**Metabolites in Saccharomyces cerevisiae F23 culture supernatant after growth in fresh YPDM (LC-MS, positive mode)**

Yeast strain F23 was grown in fresh YPDM, a rich medium based on yeast extract, peptone and dextrose, and the cell-free supernatant was profiled by untargeted LC-MS in positive ion mode. It is the reference condition for yeast grown in medium pre-fermented by Weissella confusa.

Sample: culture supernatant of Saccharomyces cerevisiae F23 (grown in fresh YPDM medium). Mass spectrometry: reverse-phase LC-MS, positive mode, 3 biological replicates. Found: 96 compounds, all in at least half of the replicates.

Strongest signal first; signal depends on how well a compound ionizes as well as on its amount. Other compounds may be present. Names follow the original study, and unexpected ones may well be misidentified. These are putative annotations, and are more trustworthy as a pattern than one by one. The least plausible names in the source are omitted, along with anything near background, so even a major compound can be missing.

  Isoleucine
  Arginine
  Betaine
  Lysine
  Leu-Val
  Nicotinic acid
  Pro-Asn
  gamma-Glu-Leu
  Gly-Val
  Leu-Thr
  Leu-Ser
  Asp-Phe
  Asp-Ile
  Val-Pro
  gamma-Glu-Val
  Asparagine
  Val-Val
  Methionine sulfoxide
  Adenine
  Saccharopine
  Gly-Ile
  Asp-Ala
  Phe-Pro
  1-Methyladenosine
  Leu-Ile
  Ala-Leu
  Leu-Asn
  Fructoselysine
  Val-Asp
  Ala-Val
  Ala-Pro
  Phenylalanine
  Asp-Arg
  Gly-Tyr
  Asp-Trp
  Asn-Ile
  Pro-Ala
  Phosphocholine
  Pro-Met
  Pro-Gln
  Ser-Asp
  Ser-Val
  Citrulline
  Pro-Asp
  Hypoxanthine
  Ser-Ile
  Ornithine
  Riboflavin
  Phytosphingosine
  Lys-Lys
  Leu-Tyr
  Ser-Thr
  Methionine
  His-Asp
  Asp-Met
  Sphinganine
  Val-Lys
  Pro-Trp
  Tyr-Asp
  Tyr-Thr
  Cytidine
  Asp-Val
  Phe-Ala
  Phe-Thr
  His-Leu
  Ala-Asp
  His-Lys
  Gln-Leu
  CMP
  Ile-Trp
  Pro-Pro
  gamma-Glu-Tyr
  Uracil
  Arg-Leu
  Val-Leu
  GMP
  Leu-Phe
  Ile-Asp
  Phe-Val
  Pro-Phe
  Lys-Leu
  N-Acetylglutamic acid
  Pro-Val
  Tyr-Ala
  2-Aminobutyric acid
  Pro-Arg
  Ile-Ser
  His-Tyr
  Leu-Met
  Tyr-Pro
  Val-Trp
  Lys-Phe
  Pro-Thr
  Phe-Gly
  Trp-Pro
  Tyr-Leu

Free amino acids such as isoleucine, arginine and lysine lead, together with betaine. Many dipeptides follow, which are expected from the peptone in the medium.